## Leaf metabolite changes in Arabidopsis med16 mutants 72 hours after Pseudomonas syringae infection

Leaves of 5-week-old med16 (sfr6-2) Arabidopsis mutants were infiltrated with Pseudomonas syringae pv. tomato DC3000 or with 10 mM MgCl2 buffer and harvested 72 hours later. MED16 is a tail-module subunit of Mediator, the co-regulator that links transcription factors to RNA polymerase II, and this mutant is more susceptible to the pathogen. Extracts were profiled by reverse-phase LC-MS in positive ion mode.

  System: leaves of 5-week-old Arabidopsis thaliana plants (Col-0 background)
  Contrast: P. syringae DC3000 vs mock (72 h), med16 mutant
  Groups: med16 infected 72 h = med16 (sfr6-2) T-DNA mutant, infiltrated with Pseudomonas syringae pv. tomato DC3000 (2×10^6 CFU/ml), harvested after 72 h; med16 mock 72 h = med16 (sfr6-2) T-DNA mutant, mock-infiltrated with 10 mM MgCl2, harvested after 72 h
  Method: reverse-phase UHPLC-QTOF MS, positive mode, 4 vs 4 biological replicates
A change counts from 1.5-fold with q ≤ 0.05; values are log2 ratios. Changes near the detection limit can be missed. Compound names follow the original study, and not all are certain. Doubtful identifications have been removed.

Of 44 compounds compared, 31 were higher and 3 lower in “med16 infected 72 h” than in “med16 mock 72 h”.

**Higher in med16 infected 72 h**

| compound | log2 fold change | same direction in |
| --- | --- | --- |
| LPE 16:0 | +3.8 | 4/4 |
| LPC 16:0 | +3.7 | 4/4 |
| Methionine | +3.7 | 4/4 |
| LPC 18:3 | +3.6 | 4/4 |
| Jasmonoylisoleucine | +3.6 | 4/4 |
| Tryptophan | +3.2 | 4/4 |
| Pipecolic acid | +3.1 | 4/4 |
| GABA | +3.1 | 4/4 |
| gamma-Glu-Leu | +3.0 | 4/4 |
| LPC 18:1 | +3.0 | 4/4 |
| LPC 18:0 | +2.9 | 4/4 |
| Leucine | +2.6 | 4/4 |
| LPE 18:2 | +2.5 | 4/4 |
| Phe-Glu | +2.4 | 4/4 |
| gamma-Glu-Ile | +2.3 | 4/4 |
| Isoleucine | +2.2 | 4/4 |
| Phe-Val | +2.2 | 4/4 |
| Phenylalanine | +2.0 | 4/4 |
| LPC 18:2 | +2.0 | 4/4 |
| Tyrosine | +1.9 | 4/4 |
| Ile-Ile | +1.8 | 4/4 |
| Arginine | +1.7 | 4/4 |
| Guanosine | +1.6 | 4/4 |
| Ile-Leu | +1.6 | 4/4 |
| Asp-Leu | +1.5 | 4/4 |
| Hypoxanthine | +1.5 | 4/4 |
| Phe-Ile | +1.3 | 4/4 |
| Succinyladenosine | +1.3 | 4/4 |
| Adenosine | +1.2 | 4/4 |
| 5'-Methylthioadenosine | +0.9 | 4/4 |
| Uracil | +0.8 | 4/4 |

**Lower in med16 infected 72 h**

| molecule | log2 fold change | same direction in |
| --- | --- | --- |
| Citrulline | -1.9 | 4/4 |
| 8-Methylsulfinyloctyl isothiocyanate | -1.0 | 4/4 |
| Glutamic acid | -0.6 | 4/4 |

Lysophospholipids, free amino acids, dipeptides, jasmonoyl-isoleucine, pipecolic acid and GABA rise strongly. This pattern fits extensive membrane breakdown and proteolysis in heavily infected tissue. A glucosinolate-derived isothiocyanate, citrulline and glutamate decrease.